Title: Metabolites identified in Saccharomyces cerevisiae BY4741 cell extracts by reverse-phase LC-MS in negative ion mode

Baker's yeast (the laboratory reference strain BY4741) was grown for a day in shake flasks in synthetic complete medium. The cells were quenched in cold methanol and their small molecules extracted with boiling ethanol. The extracts were separated on a C18 column and analysed by high-resolution mass spectrometry in negative ion mode. These reference measurements served to validate a rapid solid-phase extraction and ion-mobility workflow.

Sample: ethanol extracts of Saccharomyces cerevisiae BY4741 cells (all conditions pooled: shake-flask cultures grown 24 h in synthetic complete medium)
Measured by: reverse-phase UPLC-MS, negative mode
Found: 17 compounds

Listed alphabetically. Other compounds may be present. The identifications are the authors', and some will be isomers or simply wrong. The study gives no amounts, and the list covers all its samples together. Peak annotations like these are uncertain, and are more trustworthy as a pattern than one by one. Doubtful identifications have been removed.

2-Isopropylmalic acid; Arginine; Citric acid; Dihydroxyacetone phosphate; FMN; Glutamic acid; Glutathione; LPC 16:0; LPC 18:1; LPE 18:1; Malic acid; NAD+; Ornithine; Phosphate; Ribose 5-phosphate; Tryptophan; UMP.

The names cover central carbon metabolism, including dihydroxyacetone phosphate, ribose 5-phosphate, citrate and malate, together with cofactors such as NAD+ and FMN and nucleotides such as UMP. 2-Isopropylmalic acid is an intermediate of leucine biosynthesis, a pathway yeast carries out itself. Lysophospholipids with 16:0 and 18:1 chains were also detected. The list gives identities only, with no amounts.